Hex2Cer 18:1;O2/20:0

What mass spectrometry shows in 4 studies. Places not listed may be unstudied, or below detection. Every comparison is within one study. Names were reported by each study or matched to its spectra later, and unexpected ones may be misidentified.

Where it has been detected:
* blood serum (Homo sapiens)  1 study
* EO771 cells (Mus musculus)  1 study
* heart (Mus musculus)  1 study
* bone marrow-derived megakaryocytes (Mus musculus)  1 study

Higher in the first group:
* palmitoleic acid (5 µM, 2 days) vs DMSO — mouse EO771 breast cancer cells — 1.7× (n=3)